# PC 17:0_18:2

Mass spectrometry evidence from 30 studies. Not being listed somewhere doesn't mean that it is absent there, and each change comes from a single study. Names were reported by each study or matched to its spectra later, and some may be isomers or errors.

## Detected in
• blood serum (Homo sapiens)  6 studies
• blood serum (Mus musculus)  3 studies
• liver (Mus musculus)  3 studies
• blood serum (Capra hircus)  2 studies
• blood plasma (Homo sapiens)  2 studies
• colorectal tumor (Homo sapiens)  1 study
• breast cancer xenograft (Homo sapiens with Mus musculus)  1 study
• breast cancer xenograft (Homo sapiens with Mus musculus with Gallus gallus)  1 study
• gingiva (Homo sapiens)  1 study
• breast cancer cell lines (Homo sapiens)  1 study
• skin wound (Mus musculus)  1 study
• blood plasma (Mus musculus)  1 study
• colon (Mus musculus)  1 study
• milk (Mus musculus)  1 study
• subcutaneous adipose tissue (Mus musculus)  1 study
• heart (Mus musculus)  1 study
• kidney (Mus musculus)  1 study
• backfat (Sus scrofa)  1 study
• berry (Vitis vinifera)  1 study

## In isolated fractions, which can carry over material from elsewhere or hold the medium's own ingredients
• flight muscle, mitochondria (Drosophila melanogaster)  1 study